== Metabolites identified in chicken cecal tissue by negative-mode reverse-phase LC-MS ==

Cecal tissue was taken from chickens, some of them challenged with Salmonella and some given an intervention called CeKae. The tissue was snap-frozen, extracted with cold aqueous methanol and analysed by untargeted reverse-phase LC-MS in negative ion mode. Compounds were named by matching accurate mass and MS/MS spectra against a spectral library. The list combines all conditions and gives no amounts, so it shows only what was identified.

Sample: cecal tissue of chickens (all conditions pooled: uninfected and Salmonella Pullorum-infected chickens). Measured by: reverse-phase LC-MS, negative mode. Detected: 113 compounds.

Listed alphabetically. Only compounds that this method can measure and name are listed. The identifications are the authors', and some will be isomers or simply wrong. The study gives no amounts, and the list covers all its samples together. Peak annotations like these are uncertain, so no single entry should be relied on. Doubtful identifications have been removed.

  1-Methylguanosine
  2-Hydroxy-3-methylbutyric acid
  2-Hydroxyisocaproic acid
  2-Oxo-4-methylthiobutanoic acid
  2-Oxobutanoic acid
  2-Oxoglutaric acid
  3-Hydroxybutyric acid
  3-Methylhistidine
  3-Phosphoglyceric acid
  4'-Phosphopantothenic acid
  4-Imidazolone-5-propionic acid
  4-Pyridoxic acid
  ADP
  ADP-ribose
  Arachidonic acid
  Argininosuccinic acid
  Aspartic acid
  Azelaic acid
  Capric acid
  Carbamoylaspartic acid
  Cholic acid
  Citric acid
  Cystine
  Deoxycholic acid
  Deoxyuridine
  Dihomo-gamma-linolenic acid
  Dihydrothymine
  Dihydroxyacetone phosphate
  FA 20:2
  FA 22:5
  FA 22:6
  FAD
  gamma-Glu-Gly
  gamma-Glu-Phe
  Glu-Leu
  Gluconic acid
  Glutamic acid
  Glutaminylglutamic acid
  Gly-Leu
  Gly-Phe
  Glycerol 2-phosphate
  Glycerophosphoglycerol
  GMP
  Heptadecanoic acid
  Hippuric acid
  Histidine
  Ile-Asn
  Ile-Asp
  Ile-Leu
  IMP
  Indoxyl sulfate
  Inosine
  Inositol
  Leu-His
  Leu-Val
  LPA 16:0
  LPC 14:0
  LPE 14:0
  LPE 16:0
  LPE 20:3
  LPE 22:4
  LPE 22:5
  LPE P-18:0
  LPE P-18:1
  LPI 16:0
  LPI 20:4
  LPS 18:0
  LPS 18:1
  Lys-Ala
  Malic acid
  Malonic acid
  Met-Asp
  Methylmalonic acid
  Mevalonic acid
  N-Acetylaspartic acid
  N-Acetylglucosamine 1-phosphate
  N-Acetylglutamic acid
  N-Acetylornithine
  N-Acetylphenylalanine
  N-Acetyltryptophan
  Ornithine
  Orotic acid
  Palmitic acid
  Phe-Asn
  Phenol sulfate
  Phenylalanine
  Pipecolic acid
  Pro-Phe
  Pyroglutamic acid
  Ribose 5-phosphate
  Ser-Ala
  Ser-Gly
  Ser-Phe
  Serine
  Sorbitol
  Stearic acid
  Succinic acid
  Taurine
  Taurochenodeoxycholic acid
  Taurocholic acid
  Taurolithocholic acid
  Thr-Leu
  Thymidine
  Tyr-Leu
  UDP-glucose
  UDP-N-acetylgalactosamine
  UMP
  Uric acid
  Uridine
  Val-Ser
  Val-Tyr
  Xanthosine
  Xanthurenic acid

Taurine-conjugated bile acids (taurocholic, taurochenodeoxycholic and taurolithocholic acid) appear alongside the secondary bile acid deoxycholic acid, consistent with birds conjugating bile acids mainly with taurine and with bacterial modification in the cecum. Indoxyl sulfate, phenol sulfate and hippuric acid are host conjugates of products of microbial aromatic amino acid metabolism. Central energy intermediates such as citric, 2-oxoglutaric, succinic and malic acid are also present.